## Metabolites in roots of Oldenlandia corymbosa (positive-ion mode)

Oldenlandia corymbosa belongs to the Rubiaceae, a family whose roots, as in madder, are known for anthraquinone pigments. Roots were cut at the stem-root junction at flowering from nursery-grown plants, each sample pooling six plants. They were measured by widely targeted UPLC-MS/MS in multiple reaction monitoring mode.

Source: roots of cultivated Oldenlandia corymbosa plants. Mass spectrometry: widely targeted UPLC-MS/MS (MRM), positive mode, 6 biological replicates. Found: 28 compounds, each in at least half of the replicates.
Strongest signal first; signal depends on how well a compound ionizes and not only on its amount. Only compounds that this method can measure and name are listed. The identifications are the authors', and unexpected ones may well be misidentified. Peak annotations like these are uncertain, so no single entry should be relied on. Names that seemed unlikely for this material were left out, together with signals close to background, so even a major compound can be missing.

Scopoletin (tentative); Betaine; 1-Hydroxy-3-methoxyanthraquinone; 1,3-Dihydroxy-2-methoxymethyl-9,10-anthraquinone (tentative); Pipecolic acid; 1-Hydroxy-2-methylanthraquinone (tentative); Luteolin 7-glucoside (tentative); Nicotianamine; Choline; Apigenin 7-glucoside (tentative); Munjistin; 4-Hydroxycinnamic acid; 2-Aminoadipic acid; Spermine; Methylasperuloside; Carnitine; Benzoic acid; 10-Dehydrogeniposide; Cycloartenol; Epicatechin.
Dehydroscandoside; Catechin; Caffeylscandoside; Tyramine; N-Acetylputrescine; Agmatine; Asperuloside; Acetoxypaederoside.

Anthraquinones are prominent, including 1-hydroxy-3-methoxyanthraquinone, 1,3-dihydroxy-2-methoxymethyl-9,10-anthraquinone, 1-hydroxy-2-methylanthraquinone and munjistin. The coumarin scopoletin heads the list.